# Metabolites identified in feces of neonatal dairy calves (Bos taurus), reverse-phase LC-MS negative mode

Feces were collected from young dairy calves, some healthy and some with neonatal diarrhea, snap-frozen and extracted with cold methanol–water before untargeted reverse-phase LC-MS in negative ionization mode. Neonatal calf diarrhea is a leading cause of illness and death in young cattle. Bile acids made by the liver are chemically modified by gut bacteria, so fecal bile acids reflect both host secretion and microbial activity. This list names the compounds identified across all samples together, without amounts.

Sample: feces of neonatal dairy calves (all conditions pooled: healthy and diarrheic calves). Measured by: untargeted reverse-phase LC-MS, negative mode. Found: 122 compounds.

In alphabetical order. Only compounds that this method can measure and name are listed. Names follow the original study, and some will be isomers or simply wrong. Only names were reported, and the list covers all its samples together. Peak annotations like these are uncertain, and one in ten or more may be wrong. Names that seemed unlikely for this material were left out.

• 1,5-Anhydroglucitol
• 1-Methylguanine
• 12alpha-Hydroxy-3-oxo-5beta-cholanoic acid
• 2'-Deoxyinosine
• 2-Aminoadipic acid
• 2-Hydroxy-2-methylbutyric acid
• 2-Hydroxycaproic acid
• 2-Hydroxyphenylacetic acid
• 2-Hydroxyvaleric acid
• 2-Methylglutaric acid
• 2-Oxobutanoic acid
• 2-Oxoglutaric acid
• 3-Aminoisobutyric acid
• 3-Hydroxybutyric acid
• 3-Hydroxydecanoic acid
• 3-Hydroxyphenylacetic acid
• 3-Isopropylmalic acid
• 3-Oxocholic acid
• 3-Ureidoisobutyric acid
• 4-Acetamidobutanoic acid
• 4-Hydroxybenzaldehyde
• 4-Hydroxybenzoic acid
• 4-Hydroxyphenyllactic acid
• 5'-Methylthioadenosine
• 5-Methyluridine
• 9,10-DiHOME
• 9,12,13-TriHOME
• Acetylglycine
• Ala-Gln
• Ala-Ile
• Allantoin
• AMP
• Asp-Pro
• Asp-Val
• Aspartic acid
• Azelaic acid
• Caffeic acid
• Daidzein
• Deoxycholic acid
• Deoxyuridine
• Dihomo-gamma-linolenic acid
• Dihydrodaidzein
• Dodecanedioic acid
• Enterolactone
• Fumaric acid
• gamma-Glu-Leu
• gamma-Glu-Phe
• gamma-Glu-Tyr
• gamma-Glu-Val
• Genistein
• Gln-Ile
• Gln-Leu
• Gln-Val
• Glu-Phe
• Glu-Thr
• Gluconic acid
• Glucosamine
• Glutamic acid
• Glutaric acid
• Gly-Glu
• Glycerol 2-phosphate
• Glycerophosphoethanolamine
• Glycerophosphoglycerol
• Guanine
• Guanosine
• Hexadecanedioic acid
• Hexanoylglycine
• Homovanillic acid
• Imidazoleacetic acid
• Imidazolelactic acid
• Indolelactic acid
• Indoxyl sulfate
• Inosine
• Isovalerylglycine
• Kynurenic acid
• Leu-Tyr
• Leu-Val
• Linoleic acid
• Lithocholic acid
• LPE 16:0
• LPE 16:1
• LPE 18:2
• LPE 18:3
• LPE 20:4
• Lumichrome
• Malic acid
• Maltose
• Methionine
• Methylimidazoleacetic acid
• Monoketocholic acid
• Myristic acid
• N-Acetyllysine
• N-Acetylmuramic acid
• N-Acetylornithine
• N-Acetyltyrosine
• N-Acetylvaline
• N-Glycolylneuraminic acid
• Nicotinic acid
• Orotic acid
• p-Cresol sulfate
• Pantothenic acid
• Phe-Leu
• Phe-Val
• Phenylacetylglutamine
• Phenylacetylglycine
• Phenyllactic acid
• Pro-Leu
• Propionylglycine
• Riboflavin
• Sebacic acid
• Stercobilin
• Suberic acid
• Taurine
• Taurodeoxycholic acid
• Threonic acid
• Tyrosine
• Uric acid
• Uridine
• Urocanic acid
• Val-Phe
• Xanthine
• Xanthurenic acid

Bile acids appear in both conjugated form (taurodeoxycholic acid) and as unconjugated secondary bile acids such as deoxycholic and lithocholic acid, whose formation requires gut bacteria. Several compounds point to diet and microbial metabolism, including the soy isoflavones daidzein and genistein with their bacterial product dihydrodaidzein, the lignan metabolite enterolactone, and the bile pigment breakdown product stercobilin. Dipeptide identities rest on mass and fragmentation, so residue order and leucine versus isoleucine assignments are tentative.